## Syringic acid

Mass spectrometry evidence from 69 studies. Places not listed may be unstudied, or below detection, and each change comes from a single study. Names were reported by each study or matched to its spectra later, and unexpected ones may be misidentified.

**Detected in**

  rumen fluid (Bos taurus) [4 studies]
  feces (Homo sapiens) [3 studies]
  rectal contents (Bos taurus) [2 studies]
  urine (Homo sapiens) [2 studies]
  cecal contents (Mus musculus) [2 studies]
  feces (Mus musculus) [2 studies]
  cecal content (Rattus norvegicus) [2 studies]
  bark (Acacia mearnsii) [1 study]
  seed (Arabidopsis thaliana) [1 study]
  feces (Bos taurus) [1 study]
  leaf (Bougainvillea spectabilis) [1 study]
  mesophyll cells (Brassica napus) [1 study]
  rectal contents (Capra hircus) [1 study]
  feces (Cervus elaphus) [1 study]
  seed (Chenopodium quinoa) [1 study]
  leaf (Chimonobambusa quadrangularis) [1 study]
  pistil (Clematis) [1 study]
  whole plant (Cremastra appendiculata) [1 study]
  bulbil (Dioscorea polystachya) [1 study]
  feces (Felis catus) [1 study]
  intestinal contents (Mus musculus) [1 study]
  colon contents (Mus musculus) [1 study]
  leaf (Nicotiana tabacum) [1 study]
  root (Nicotiana tabacum) [1 study]
  fruit (Oldenlandia corymbosa) [1 study]
  leaf (Oldenlandia corymbosa) [1 study]
  root (Oldenlandia corymbosa) [1 study]
  stem (Oldenlandia corymbosa) [1 study]
  flower (Oldenlandia diffusa) [1 study]
  fruit (Oldenlandia diffusa) [1 study]
  leaf (Oldenlandia diffusa) [1 study]
  root (Oldenlandia diffusa) [1 study]
  stem (Oldenlandia diffusa) [1 study]
  developing grain (Oryza sativa) [1 study]
  leaf (Oryza sativa) [1 study]
  grain (Oryza sativa) [1 study]
  leaf sheath (Oryza sativa) [1 study]
  feces (Ovis aries) [1 study]
  root (Peucedanum praeruptorum) [1 study]
  stem (Peucedanum praeruptorum) [1 study]
  flower (Peucedanum praeruptorum) [1 study]
  fruit (Peucedanum praeruptorum) [1 study]
  leaf (Piper sarmentosum) [1 study]
  stem (Piper sarmentosum) [1 study]
  flower (Piper sarmentosum) [1 study]
  fruit (Piper sarmentosum) [1 study]
  root (Piper sarmentosum) [1 study]
  leaf (Populus deltoides) [1 study]
  phloem (Populus deltoides) [1 study]
  root (Prunus mume with Prunus persica) [1 study]
  root (Prunus mume) [1 study]
  stem (Prunus mume) [1 study]
  stem (Prunus mume with Prunus persica) [1 study]
  leaf (Solanum lycopersicum) [1 study]
  root tip (Solanum lycopersicum) [1 study]
  seed (Sorghum bicolor) [1 study]
  feces (Taeniopygia guttata) [1 study]
  leaf (Triticum aestivum) [1 study]
  grain (Triticum aestivum) [1 study]
  cane (Vitis vinifera) [1 study]
  compost (microbial community) [1 study]
  forest soil (microbial community) [1 study]
  rhizosphere soil (microbial community with Zea mays) [1 study]
  compost (microbial community with Agaricus bisporus) [1 study]
  rhizosphere (microbial community with Nicotiana tabacum) [1 study]
  fermented vegetable (microbial community with Brassica napus with Allium chrysanthum) [1 study]
  supragingival dental plaque (microbial community with Homo sapiens) [1 study]
  seawater (microbial community) [1 study]
  rhizosphere soil (microbial community with Arachis hypogaea) [1 study]

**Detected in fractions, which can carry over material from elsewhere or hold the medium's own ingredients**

  root exudate, root exudates (Alopecurus pratensis) [1 study]
  root exudates (Brassica rapa) [1 study]
  flower, culture medium (Dendrobium officinale) [1 study]
  leaf, nanovesicles (Eruca vesicaria subsp. sativa) [1 study]
  root, root exudate (Gardenia jasminoides) [1 study]
  seawater, dissolved metabolites (Gorgonia ventalina) [1 study]
  root exudate (Haloxylon ammodendron) [1 study]
  root, root exudates (Musa acuminata) [1 study]
  root exudate, root exudates (Plantago lanceolata) [1 study]
  seawater, dissolved metabolites (Plexaura homomalla) [1 study]
  root exudate, root exudates (Poa pratensis) [1 study]
  seawater, dissolved metabolites (Porites astreoides) [1 study]
  seawater, dissolved metabolites (Ramicrusta textilis) [1 study]
  seawater, dissolved metabolites (Siderastrea siderea) [1 study]
  seawater, dissolved fraction (microbial community) [1 study]
  coral reef seawater, dissolved fraction (microbial community) [1 study]

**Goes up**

  elevated temperature vs ambient, superior spikelets at 30 days after flowering — dehulled developing grains from superior spikelets of field-grown rice — 1.5-fold (n=6)
  12 months vs 6 months, vaginally delivered non-allergic infants — feces of human infants at risk of allergy — 2.8-fold (n=39)
  fermentation day 5 vs day 0 — Huang Suan fermented vegetable made from young rapeseed pods and Allium chrysanthum — 11-fold (n=3)
  fermentation day 10 vs day 0 — Huang Suan fermented vegetable made from young rapeseed pods and Allium chrysanthum — 10-fold (n=3)
  fermentation day 15 vs day 0 — Huang Suan fermented vegetable made from young rapeseed pods and Allium chrysanthum — 8.7-fold (n=3)
  fermentation day 20 vs day 0 — Huang Suan fermented vegetable made from young rapeseed pods and Allium chrysanthum — 9.1-fold (n=3)
  50 vs 30 days after pollination — exocarp of developing Juglans mandshurica fruit — 1.8-fold (n=3)
  70 vs 30 days after pollination — exocarp of developing Juglans mandshurica fruit — 2.5-fold (n=3)
  black rice varieties vs red rice varieties — mature unmilled grains of Asian rice (Oryza sativa) varieties — 1.6-fold (n=24)
  fruiting vs vegetative stage (root) — roots of Peucedanum praeruptorum plants — 3.8-fold (n=3)
  glutinous cultivar GJH1 vs non-glutinous cultivar BTx623 — developing grains of Sorghum bicolor 32 days after flowering — 4.1-fold (n=3)
  fruiting vs vegetative stage (stem) — stems of Peucedanum praeruptorum plants — 6.8-fold (n=3)

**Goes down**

  expansion stage (115 days) vs initiation stage (70 days) — bulbils of field-grown Tiegun yam (Dioscorea polystachya) — 2-fold (n=6)
  wild vs captive red deer — feces of Gansu red deer (Cervus elaphus kansuensis) — 2.5-fold (n=6)
  antibiotic treatment vs untreated — feces of female C57BL/6J mice — 1.6-fold (n=8)
  Prunus mume rootstock vs Prunus persica rootstock — root graft interface of Prunus mume 'Longyan' grafted plants — 3.5-fold (n=6)

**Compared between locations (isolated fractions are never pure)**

  flower vs leaf — Oldenlandia corymbosa — 2.1-fold lower (n=6)
  flower vs leaf — Oldenlandia diffusa — 2.5-fold lower (n=6)
  fruit vs flower — Oldenlandia corymbosa — 1.9-fold higher (n=6)
  fruit vs flower — Oldenlandia diffusa — 1.6-fold higher (n=6)
  leaf vs root — Oldenlandia corymbosa — 5.2-fold lower (n=6)
  leaf vs root — Oldenlandia diffusa — 3.3-fold lower (n=6)
  phloem vs leaf, untreated trees — Populus deltoides — 7-fold higher (n=3)
  root vs leaf, vegetative stage — Peucedanum praeruptorum — 22-fold higher (n=3)
  root tip vs leaf, control plants — Solanum lycopersicum — 4.8-fold higher (n=6)
  stem vs root — Oldenlandia diffusa — 3.2-fold lower (n=6)
  stem vs leaf, vegetative stage — Peucedanum praeruptorum — 19-fold higher (n=3)